Title: Small molecules in extracellular vesicles from Alicyclobacillus acidoterrestris grown at pH 4.0 (HILIC positive mode)

Alicyclobacillus acidoterrestris is an acid-tolerant, heat-resistant, spore-forming bacterium that spoils fruit juices. Here, cultures of the type strain DSM 3922 were grown at 45 °C in their usual medium at pH 4.0, the control condition of an acid-stress study. Vesicles were collected from the cultures by differential centrifugation, filtration and ultracentrifugation, then extracted with methanol/acetonitrile/water and profiled by HILIC LC-MS in positive ion mode.

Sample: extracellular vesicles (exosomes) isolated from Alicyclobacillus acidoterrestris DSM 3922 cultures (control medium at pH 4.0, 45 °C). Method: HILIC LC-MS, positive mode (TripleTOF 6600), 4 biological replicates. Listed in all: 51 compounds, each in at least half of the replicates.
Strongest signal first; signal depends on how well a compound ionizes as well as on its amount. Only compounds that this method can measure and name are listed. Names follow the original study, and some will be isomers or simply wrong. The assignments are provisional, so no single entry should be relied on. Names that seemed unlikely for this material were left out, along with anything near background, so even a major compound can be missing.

rank,molecule
1,Adenine
2,5'-Methylthioadenosine
3,Maltose
4,Histidine
5,Hypoxanthine
6,Adenosine
7,Arginine
8,Guanine
9,AMP
10,Glutamine
11,Glutamic acid
12,Deoxyadenosine
13,Cytosine
14,Pyroglutamic acid
15,Pantothenic acid
16,Trp-Glu
17,Thiamine
18,GABA
19,Citrulline
20,CMP
21,Pyridoxamine
22,S-Adenosylmethionine
23,His-Leu
24,dAMP
25,Lys-Ala
26,Glutathione
27,Ile-Ala
28,His-Phe
29,Glycerophosphoethanolamine
30,Phe-Ser
31,Ile-Asn
32,Phe-Ala
33,Leu-Leu
34,N2-Acetylornithine
35,Tyr-Ile
36,Glu-Ser
37,Pro-Glu
38,NAD+
39,His-Glu
40,Glutathione disulfide
41,UMP
42,Pro-Ser
43,GMP
44,His-Gly
45,Nicotinic acid mononucleotide
46,Val-Phe
47,Tyr-Tyr
48,Lys-Val
49,NMN
50,Acetyl-CoA
51,NADP+

Adenine and 5'-methylthioadenosine, a by-product of polyamine synthesis from S-adenosylmethionine, lead the list. Other purines and nucleosides (hypoxanthine, adenosine, guanine) and amino acids such as histidine and arginine are also abundant. Many dipeptides are also detected, consistent with peptide turnover or uptake of peptides from the medium. Vesicles pelleted from whole cultures that were frozen and thawed may carry some material from lysed cells or from the growth medium, such as maltose.